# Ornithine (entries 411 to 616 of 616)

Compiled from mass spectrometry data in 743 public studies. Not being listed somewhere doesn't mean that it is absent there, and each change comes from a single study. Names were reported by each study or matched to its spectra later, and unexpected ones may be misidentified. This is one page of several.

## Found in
- IPEC-J2 cells (Sus scrofa with Porcine epidemic diarrhea virus): 1 study
- IPEC-J2 cells (Sus scrofa with Rotavirus A): 1 study
- IPEC-J2 cells (Sus scrofa with Rotavirus A with Porcine epidemic diarrhea virus): 1 study
- cultured cells (Synechococcus sp.): 1 study
- pupa (Telenomus remus): 1 study
- larva (Thitarodes xiaojinensis with Ophiocordyceps sinensis): 1 study
- fruiting body (Tremella fuciformis): 1 study
- cultured cells (Trichosporon asahii): 1 study
- grain (Triticum turgidum): 1 study
- mycelium (Verticillium dahliae): 1 study
- cultured cells (Vibrio parahaemolyticus): 1 study
- seed (Vicia faba): 1 study
- leaf (Zea mays): 1 study
- grassland soil (microbial community): 1 study
- compost (microbial community): 1 study
- cultured cells (microbial community): 1 study
- hindgut (microbial community with Apis mellifera): 1 study
- compost (microbial community with Agaricus bisporus): 1 study
- fermented vegetable (microbial community with Brassica napus with Allium chrysanthum): 1 study
- hot spring microbial mat (microbial community): 1 study
- supragingival dental plaque (microbial community with Homo sapiens): 1 study
- coastal seawater (microbial community): 1 study
- hindgut (microbial community with Bombus terrestris): 1 study
- rhizosphere soil (microbial community with Glycine max): 1 study

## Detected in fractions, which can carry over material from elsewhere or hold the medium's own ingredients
- cultured cells, culture medium (Saccharomyces cerevisiae): 3 studies
- cultured cells, culture medium (Akkermansia muciniphila): 1 study
- third-stage larva, culture medium (Anisakis pegreffii): 1 study
- cell suspension culture, soluble fraction (Arabidopsis thaliana): 1 study
- leaf surface, surface wash (Arabidopsis thaliana): 1 study
- cultured cells, culture medium (Bacillus subtilis): 1 study
- duodenum, mucus (Camelus bactrianus): 1 study
- jejunum, mucus (Camelus bactrianus): 1 study
- ileum, mucus (Camelus bactrianus): 1 study
- flower, culture medium (Dendrobium officinale): 1 study
- cultured cells, culture medium (Enterococcus faecalis): 1 study
- cultured cells, culture medium (Enterococcus faecium): 1 study
- culture medium (Escherichia coli): 1 study
- cell lysate, cell extract (Escherichia coli): 1 study
- seawater, dissolved metabolites (Gorgonia ventalina): 1 study
- fibroblasts, culture medium (Homo sapiens): 1 study
- Ect1/E6E7 cells, culture medium (Homo sapiens): 1 study
- Ect1/E6E7 cells, culture medium (Homo sapiens with Gardnerella vaginalis): 1 study
- Ect1/E6E7 cells, culture medium (Homo sapiens with Lactobacillus crispatus): 1 study
- End1/E6E7 cells, culture medium (Homo sapiens): 1 study
- End1/E6E7 cells, culture medium (Homo sapiens with Gardnerella vaginalis): 1 study
- End1/E6E7 cells, culture medium (Homo sapiens with Lactobacillus crispatus): 1 study
- VK2/E6E7 cells, culture medium (Homo sapiens): 1 study
- VK2/E6E7 cells, culture medium (Homo sapiens with Gardnerella vaginalis): 1 study
- VK2/E6E7 cells, culture medium (Homo sapiens with Lactobacillus crispatus): 1 study
- adipocytes, culture medium (Homo sapiens): 1 study
- gastric cancer organoids, culture medium (Homo sapiens): 1 study
- Caco-2 cells, culture medium (Homo sapiens): 1 study
- red blood cells, erythrocytes (Homo sapiens): 1 study
- hepatocytes, culture medium (Homo sapiens): 1 study
- cultured cells, culture medium (Lacticaseibacillus rhamnosus): 1 study
- cultured cells, culture medium (Lactobacillus fermentum): 1 study
- cultured cells, culture medium (Lactobacillus rhamnosus): 1 study
- leaf surface, surface exudates (Lactuca sativa with Escherichia coli): 1 study
- cultured cells, culture medium (Limosilactobacillus fermentum): 1 study
- bone marrow, blood plasma (Macaca mulatta with Plasmodium knowlesi): 1 study
- cultured cells, culture medium (Marinobacter adhaerens): 1 study
- root exudate, culture medium (Medicago sativa): 1 study
- bone marrow-derived macrophages, culture medium (Mus musculus): 1 study
- MSIE cells, culture medium (Mus musculus): 1 study
- mammary epithelial organoids, culture medium (Mus musculus): 1 study
- mammary gland, culture medium (Mus musculus): 1 study
- adipocytes differentiated from stromal vascular cells, culture medium (Mus musculus): 1 study
- root, root exudates (Musa acuminata): 1 study
- seawater, dissolved metabolites (Plexaura homomalla): 1 study
- cultured cells, culture medium (Rhizopus microsporus): 1 study
- cultured cells, culture medium (Saccharomyces cerevisiae with Weissella confusa): 1 study
- cultured cells, culture medium (Sphingomonas montis): 1 study
- cultured cells, culture medium (Staphylococcus aureus): 1 study
- cultured cells, culture medium (Streptomyces sp. HU2014): 1 study
- cultured cells, culture medium (Trypanosoma congolense): 1 study
- culture medium (Trypanosoma congolense): 1 study
- cultured cells, culture medium (Weissella confusa): 1 study
- seawater, dissolved fraction (microbial community): 1 study
- coral reef seawater, dissolved organic matter (microbial community): 1 study

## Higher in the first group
- Newcastle disease virus infection (MOI 3, 24 h) vs mock — human A549 lung carcinoma cells — 1.6× (n=5)
- adenine-induced chronic kidney disease (0.2% adenine diet, 6 weeks) vs normal diet — blood plasma of adult female C57BL/6 mice — 2.6× (n=6)
- cholecystectomy vs sham operation, 6 weeks after surgery — serum of C57BL/6 mice — 1.7× (n=6)
- gefitinib vs untreated, in NSCLC model — serum of mice — 2.3× (n=8)
- 1 h after liver nsPEF ablation vs pre-treatment — blood serum of male Yorkshire pigs — 2.1× (n=10)
- acoziborole vs untreated, wild-type cells — cultured bloodstream-form Trypanosoma brucei Lister 427 cells — 2.3× (n=4)
- 500 µM eflornithine (24 h) vs untreated — cultured bloodstream-form Trypanosoma brucei strain 427 cells — 5.2× (n=3)
- stroke ipsilateral vs sham, 1 day — brain tissue (cortex, hippocampus and thalamus) of male C57BL/6J mice — 1.6× (n=6)
- 200 µM resveratrol (4 h) vs untreated — myotubes differentiated in culture from mouse C2C12 myoblasts — 1.9× (n=3)
- 10 µM niclosamide vs DMSO vehicle, both SARS-CoV-2-infected (24 h) — human Calu-3 lung adenocarcinoma cells — 1.8× (n=4)
- Charles River (hyperparasitemia-susceptible) vs Jackson (resistant) vendor mice — cecal content of 7-week-old female C57BL/6 mice — 1.9× (n=6)
- 15 ppt vs 1 ppt salinity, both with 100 µg/L norfloxacin — cells of the halotolerant microalga Chlorella sp. AMC-2 grown in synthetic aquaculture wastewater with 100 µg/L norfloxacin — 2.6× (n=3)
- confrontation culture with fungal pathogen vs KH13 grown alone — mycelium of Streptomyces strain KH13 (Streptomyces virginiae) scraped from CPDA plates — 2.3× (n=3)
- Weissella confusa-conditioned medium vs fresh YPDM — culture supernatant of Saccharomyces cerevisiae F23 — 11× (n=3)
- nitrogen stress vs nutrient replete — cultured cells of the raphidophyte Heterosigma akashiwo CCMP2393 — 2.7× (n=3)
- nitrogen stress vs nutrient replete — cultured cells of the haptophyte Prymnesium (Chrysochromulina) polylepis CCMP1757 — 2.7× (n=3)
- engineered fumarate producer (with glycine) vs wild type — culture supernatant of Saccharomyces cerevisiae CEN.PK strains grown in glucose minimal medium — 5.6× (n=3)
- engineered succinate producer (with glycine) vs wild type — culture supernatant of Saccharomyces cerevisiae CEN.PK strains grown in glucose minimal medium — 7.5× (n=3)
- 60 PSU vs 35 PSU salinity (24 h) — cells of Phaeodactylum tricornutum CCMP 2561 cultures — 3× (n=5)
- manganese stress vs untreated — Streptococcus pneumoniae D39 cells grown in chemically defined medium — 2× (n=6)
- toluene vapour pre-exposure plus 0.1% toluene shock (60 min) vs no toluene, in efflux pump mutants — Pseudomonas putida DOT-T1E efflux pump mutant cells (DOT-T1E-PS28 and DOT-T1E-18, pooled) grown in LB medium — 2.3× (n=8)
- micrococcin P1 plasmid pD4-19 vs plasmid-free — Staphylococcus aureus RN4220 cells grown 5 h in basic medium — 1.6× (n=3)
- 15 min nitrogen starvation vs before starvation — wild-type Schizosaccharomyces pombe 972 h- cells grown in EMM2 medium — 2× (n=3)
- 30 min nitrogen starvation vs before starvation — wild-type Schizosaccharomyces pombe 972 h- cells grown in EMM2 medium — 2.6× (n=3)
- cobalamin limitation vs cobalamin replete, both at low light — cells of the diatom Navicula (Fistulifera) pelliculosa CCMP 543 filtered from exponential-phase cultures — 1.7× (n=3)
- UV-B for 2 h vs control light at 2 h — Mesotaenium endlicherianum SAG 12.97 cells grown on solid medium — 1.7× (n=3)
- live G. vaginalis (24 h) vs untreated — culture supernatant of human End1/E6E7 endocervical epithelial cells — 1.5× (n=3)
- IL-33 vs DMSO vehicle — cultured mouse eosinophils — 1.8× (n=5)
- inflammatory bowel disease vs healthy controls — human feces — 3.5× (n=43)
- fermentation day 10 vs day 0 — Huang Suan fermented vegetable made from young rapeseed pods and Allium chrysanthum — 3.1× (n=3)
- fermentation day 15 vs day 0 — Huang Suan fermented vegetable made from young rapeseed pods and Allium chrysanthum — 1.8× (n=3)
- fermentation day 20 vs day 0 — Huang Suan fermented vegetable made from young rapeseed pods and Allium chrysanthum — 2.4× (n=3)
- redeye mutant vs iso31 control — heads of mixed-sex adult Drosophila melanogaster on the iso31 background — 1.7× (n=5)
- myocardial ischemia-reperfusion (infarct border zone) vs sham — left ventricular myocardium of male C57BL/6J mice — 11× (n=8)
- doxycycline-induced SLC7A3 overexpression vs uninduced — human HEK293 Jump-In T-REx cells with doxycycline-inducible SLC7A3 — 3.6× (n=6, technical repeats)
- hemocyanin RNAi knockdown vs EGFP dsRNA control — hepatopancreas of Pacific white shrimp (Penaeus vannamei) — 2.7× (n=10)
- glucose deprivation (14 h) vs high glucose — human HSC-3 oral squamous cell carcinoma cells — 1.7× (n=5)
- cowpox virus infection (MOI 0.5, 24 h) vs uninfected — immortalized mouse J2 macrophages — 1.8× (n=6)
- Wusu vs Shihezi origin — leaves of Salix songarica — 130× (n=3)
- cultivar Emerald Tassels vs Coral Fountain — leaves of 2-month-old greenhouse-grown Amaranthus caudatus plants — 1.5× (n=3)
- postnatal day 3 vs embryonic day 18 — lenses of wild-type C57BL/6J mice — 2.1× (n=4)
- tumor (oncogenes induced) vs normal (never induced) — 3D organoids grown from primary mammary epithelial cells of TetO-cMYC/TetO-Neu/MMTV-rtTA mice — 1.7× (n=13)
- tumor (oncogenes induced) vs normal (never induced) — spent culture medium of 3D organoids grown from primary mammary epithelial cells of TetO-cMYC/TetO-Neu/MMTV-rtTA mice — 2.9× (n=4)
- residual (oncogenes induced then withdrawn) vs normal (never induced) — spent culture medium of 3D organoids grown from primary mammary epithelial cells of TetO-cMYC/TetO-Neu/MMTV-rtTA mice — 2.5× (n=4)
- yogurt (fermented) vs non-fermented milk — lyophilized dairy products made from cow's milk — 2.4× (n=5)
- pollinated vs unpollinated, 2 days after anthesis, wild type — ovaries of Solanum lycopersicum cv. Micro-Tom plants — 2.4× (n=6)
- pollinated vs unpollinated, 4 days after anthesis, wild type — ovaries of Solanum lycopersicum cv. Micro-Tom plants — 10× (n=6)
- procera mutant vs wild type, unpollinated, 2 days after anthesis — ovaries of Solanum lycopersicum cv. Micro-Tom plants — 2.7× (n=6)
- procera mutant vs wild type, unpollinated, 4 days after anthesis — ovaries of Solanum lycopersicum cv. Micro-Tom plants — 14× (n=6)
- Hi-MYC vs wild type, both on control diet — dorsolateral prostate lobes of 24-week-old FVB mice — 7.9× (n=6)
- Hi-MYC vs wild type, both on high-fat diet — dorsolateral prostate lobes of 24-week-old FVB mice — 6.4× (n=6)
- 200 mM NaCl vs water (1 day) — roots of Cucurbita pepo cv. Xinhu 105 seedlings — 1.5× (n=3)
- 45 vs 30 days after anthesis, grain cultivar QiDou No.2 — developing seeds of Vicia faba — 11× (n=6)
- 45 vs 30 days after anthesis, vegetable cultivar TongCanXian No.7 — developing seeds of Vicia faba — 12× (n=6)
- cultivar Emerald Tassels vs Coral Fountain — mature grains of Amaranthus caudatus — 2.7× (n=3)
- mto1 mutant vs wild type — aerial parts of 18-day-old Arabidopsis thaliana Col-0 seedlings grown on MS agar with 1% sucrose — 2.1× (n=13)
- salt stress then 3-day recovery vs no salt — shoots of hydroponically grown peanut (Arachis hypogaea cv. Luhua 14) seedlings — 4.4× (n=6)
- deoxynivalenol vs water mock at 12 h, parent line CM — treated spikelets with rachis from flowering ears of Triticum aestivum — 2.3× (n=5)
- deoxynivalenol vs water mock at 24 h, parent line CM — treated spikelets with rachis from flowering ears of Triticum aestivum — 3.2× (n=5)
- deoxynivalenol vs water mock at 48 h, parent line CM — treated spikelets with rachis from flowering ears of Triticum aestivum — 3.8× (n=5)
- deoxynivalenol vs water mock at 12 h, near-isogenic line C1 — treated spikelets with rachis from flowering ears of Triticum aestivum — 4.2× (n=5); this study has 2 more such comparisons
- 40 d storage at 5 °C vs at harvest — taproots of greenhouse-grown sugarbeet (Beta vulgaris) plants — 4.7× (n=6)
- 120 d storage at 5 °C vs at harvest — taproots of greenhouse-grown sugarbeet (Beta vulgaris) plants — 8.8× (n=6)
- 40 d storage at 12 °C vs at harvest — taproots of greenhouse-grown sugarbeet (Beta vulgaris) plants — 4.3× (n=6)
- 120 d storage at 12 °C vs at harvest — taproots of greenhouse-grown sugarbeet (Beta vulgaris) plants — 5.4× (n=6)
- CE3130 scion vs CE3027 scion, both on CE3027 rootstock — tubers of greenhouse-grown diploid potato lines — 4.3× (n=5)
- live G. vaginalis (24 h) vs untreated — culture supernatant of human VK2/E6E7 vaginal epithelial cells — 1.5× (n=3)

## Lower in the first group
- 30 days after discharge vs acute COVID-19 — blood plasma of patients with non-severe COVID-19 — 2.2× (n=40)
- day of calving vs 21 days prepartum — blood plasma of multiparous Holstein dairy cows — 2.9× (n=22)
- traumatic intracerebral hemorrhage vs controls — human blood serum — 3.3× (n=10)
- intratracheal LPS (8 h) vs saline — serum of male C57BL/6 mice — 1.9× (n=5)
- critical vs asymptomatic COVID-19 — serum of adult COVID-19 patients without major comorbidities — 1.5× (n=5)
- fatal vs asymptomatic COVID-19 — serum of adult COVID-19 patients without major comorbidities — 2.2× (n=16)
- acoziborole-resistant vs wild type, both with acoziborole — cultured bloodstream-form Trypanosoma brucei Lister 427 cells — 1.7× (n=4)
- Peptostreptococcus stomatis vs no bacterial intervention — colorectal tumours of AOM/DSS-treated female C57BL/6J mice — 1.7× (n=3)
- low florfenicol vs none, both with PLA microplastics — Auxenochlorella pyrenoidosa cells from 60-day co-cultures with lake-water bacteria — 2.3× (n=3)
- broth after Fusobacterium mortiferum growth vs uninoculated broth — brain heart infusion broth culture medium of Fusobacterium mortiferum ATCC 25557 — 2× (n=4)
- atg1Δ vs ATG1-complemented, 48 h after inoculation — Candida albicans cells grown in YPD batch culture — 2.7× (n=3)
- atg1Δ vs ATG1-complemented, 72 h after inoculation — Candida albicans cells grown in YPD batch culture — 5.6× (n=3)
- 48 h vs 24 h after inoculation (after glucose depletion), ATG1-complemented strain — Candida albicans cells grown in YPD batch culture — 8× (n=3)
- 72 h vs 24 h after inoculation (after glucose depletion), ATG1-complemented strain — Candida albicans cells grown in YPD batch culture — 9.2× (n=3)
- evolved (no glycine) vs parental fumarate producer (with glycine) — culture supernatant of Saccharomyces cerevisiae CEN.PK strains grown in glucose minimal medium — 4.7× (n=3)
- pooled human serum (2 h) vs RPMI 1640 medium, strain AJ218 — cells of Klebsiella pneumoniae clinical isolate AJ218 — 2.5× (n=6)
- strain KPC2 vs strain AJ218, both in RPMI 1640 medium — cells of Klebsiella pneumoniae clinical isolate KPC2 vs cells of Klebsiella pneumoniae clinical isolate AJ218 — 2.8× (n=6)
- pooled human serum vs RPMI 1640 medium — cells of Streptococcus pyogenes strain SP444 (M4) — 2.7× (n=6)
- spxB mutant vs wild type — Streptococcus pneumoniae D39 cells grown in chemically defined medium — 4.5× (n=6)
- spxB lctO double mutant vs wild type — Streptococcus pneumoniae D39 cells grown in chemically defined medium — 2.9× (n=6)
- stationary phase (1 d) vs exponential phase, on glucose — Escherichia coli K-12 cells grown in shake flasks — 2.6× (n=3)
- stationary phase (3 d) vs exponential phase, on glucose — Escherichia coli K-12 cells grown in shake flasks — 2× (n=3)
- adapted citZ mutant vs initial transformant, both carrying pD4-19 — Staphylococcus aureus RN4220 cells grown 5 h in basic medium — 1.7× (n=3)
- Marinobacter sp. CS1 filtrate vs control medium, young cells — cells of the diatom Coscinodiscus radiatus RCC 7277 (intracellular metabolites) — 2.3× (n=5)
- Marinobacter sp. CS1 filtrate vs control medium, old cells — cells of the diatom Coscinodiscus radiatus RCC 7277 (intracellular metabolites) — 94× (n=5)
- Mameliella sp. CS4 filtrate vs control medium, old cells — cells of the diatom Coscinodiscus radiatus RCC 7277 (intracellular metabolites) — 9.8× (n=5)
- saturating light vs low light, both cobalamin replete — cells of the diatom Navicula (Fistulifera) pelliculosa CCMP 543 filtered from exponential-phase cultures — 1.7× (n=3)
- E. coli-conditioned vs fresh DMEM/F12 medium — DMEM/F12 culture medium — 4.3× (n=5)
- bacterial colonization vs germ-free, at 9 weeks — feces of gnotobiotic C57BL/6J mice — 11× (n=4)
- bacteria plus yeast colonization vs germ-free, at 9 weeks — feces of gnotobiotic C57BL/6J mice — 10× (n=4)
- antibiotic treatment vs untreated — feces of female C57BL/6J mice — 4× (n=8)
- high sugar diet (7 days) vs control diet, both refed with glucose — heads of adult male Drosophila melanogaster (w1118CS) — 2.3× (n=5)
- loquat honey vs loquat nectar — mature loquat (Eriobotrya japonica) honey made by honey bees vs floral nectar of loquat (Eriobotrya japonica) — 3.1× (n=3)
- mid-day (13:30 h) vs night (01:00 h) — top 5 mm of a hot spring chlorophototrophic microbial mat (Mushroom Spring, Yellowstone) — 1.7× (n=3)
- late morning (11:00 h) vs predawn (03:00 h) — top 5 mm of a hot spring chlorophototrophic microbial mat (Mushroom Spring, Yellowstone) — 4.9× (n=3)
- ccRCC tumour vs adjacent normal kidney — surgically resected human kidney tissue from clear cell renal cell carcinoma patients — 3× (n=11)
- unilateral ureteral obstruction (14 days) vs sham, Insig1 flox/flox controls — left kidneys of male C57BL/6J mice — 2.6× (n=5)
- unilateral ureteral obstruction (14 days) vs sham, proximal tubule Insig1 knockout — left kidneys of male C57BL/6J mice — 3.6× (n=5)
- 48 h re-watering vs 96 h PEG-6000 osmotic stress — leaves of Zea mays B73 seedlings — 1.9× (n=3)
- cultivar Hopi Red Dye vs Golden Giant — leaves of 2-month-old greenhouse-grown Amaranthus cruentus plants — 1.7× (n=3)
- 6 months vs 0 months of storage at 2 °C, cultivar Yanlong — kernels of Chinese chestnut (Castanea mollissima) nuts stored at 2 °C — 1.9× (n=3)
- 6 months vs 0 months of storage at 2 °C, cultivar Yanshanzaofeng — kernels of Chinese chestnut (Castanea mollissima) nuts stored at 2 °C — 2.1× (n=3)
- PDAC tumor vs non-tumor pancreatic tissue — pancreatic tissue from patients with pancreatic ductal adenocarcinoma — 1.6× (n=33)
- KMT9α siRNA knockdown vs control siRNA (72 h) — human PC-3M prostate cancer cells — 1.9× (n=6)
- amphotericin B-resistant line A vs parental wild type — cultured Leishmania mexicana M379 promastigotes — 1.7× (n=4)
- amphotericin B-resistant line B vs parental wild type — cultured Leishmania mexicana M379 promastigotes — 1.9× (n=4)
- amphotericin B-resistant line D vs parental wild type — cultured Leishmania mexicana M379 promastigotes — 2× (n=4)
- LPS (100 ng/ml, 24 h) vs untreated — polar metabolite extracts of mouse RAW 264.7 macrophage cells — 3.1× (n=3)
- tea intercropping vs monocropping, fourth sampling — roots of Paeonia lactiflora (white peony) plants — 25× (n=3)
- fourth vs first sampling (60 days later), tea intercropping — roots of Paeonia lactiflora (white peony) plants — 52× (n=3)
- 14 vs 7 days after flowering, cultivar 9311 — developing grains of field-grown rice (Oryza sativa) — 14× (n=4)
- heat 45 °C for 5 h vs unstressed control — whole 11-day-old Arabidopsis thaliana Col-0 seedlings grown on agar plates — 4× (n=3)
- primed heat (38 °C then 45 °C) vs unstressed control — whole 11-day-old Arabidopsis thaliana Col-0 seedlings grown on agar plates — 6.5× (n=3)
- 2-day recovery after heat vs unstressed control — whole 11-day-old Arabidopsis thaliana Col-0 seedlings grown on agar plates — 6.2× (n=3)
- acute wound edge day 1 vs unwounded skin — skin biopsies from the lower leg of older human adults — 1.8× (n=13)
- acute wound edge day 7 vs unwounded skin — skin biopsies from the lower leg of older human adults — 2.5× (n=13)
- chronic venous ulcer edge vs unwounded skin — skin biopsies from the lower leg of older human adults — 3.8× (n=9)
- high sugar diet (7 days) vs control diet, both fasted — bodies (thorax and abdomen) of adult male Drosophila melanogaster (w1118CS) — 1.8× (n=5)
- high sugar diet (7 days) vs control diet, both refed with glucose — bodies (thorax and abdomen) of adult male Drosophila melanogaster (w1118CS) — 2.8× (n=5)

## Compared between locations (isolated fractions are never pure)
- colonic vs duodenal contents, control mice — Mus musculus — 4.4× lower (n=6)